Positive-mode fecal metabolite levels in mice of both sexes after sedentary, moderate or intense exercise

Stool was collected from female and male mice after they had been kept sedentary, given moderate exercise, or given high-intensity exercise. The study examined how exercise changes the gut microbiota and its resistance to colonization by methicillin-resistant Staphylococcus aureus. Extracts were measured by untargeted reverse-phase LC-MS/MS in positive ion mode.

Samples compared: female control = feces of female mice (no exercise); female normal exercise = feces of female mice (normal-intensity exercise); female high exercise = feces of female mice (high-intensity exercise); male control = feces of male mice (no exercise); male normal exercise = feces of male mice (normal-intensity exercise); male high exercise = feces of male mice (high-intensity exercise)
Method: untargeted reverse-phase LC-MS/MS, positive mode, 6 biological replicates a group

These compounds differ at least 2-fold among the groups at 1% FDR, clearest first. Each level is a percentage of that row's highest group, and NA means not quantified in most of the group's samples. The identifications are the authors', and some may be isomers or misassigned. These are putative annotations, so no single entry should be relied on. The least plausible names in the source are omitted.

Compound	female control	female normal exercise	female high exercise	male control	male normal exercise	male high exercise
3-Hydroxyphenylacetic acid	31	37	29	97	85	100
Biliverdin	100	60	68	24	68	91
1-Methylhistamine	98	100	23	26	33	27
N-Acetylcadaverine	48	100	45	44	82	25
Tryptophan	49	100	37	40	65	47
Dihydrouracil	100	74	44	53	56	47

3-Hydroxyphenylacetic acid, a microbial breakdown product of dietary polyphenols and aromatic amino acids, runs two- to three-fold higher in male than in female feces in every exercise group. 1-Methylhistamine is highest in sedentary and moderately exercised females and lower in females given high-intensity exercise. Tryptophan and N-acetylcadaverine peak in females given moderate exercise.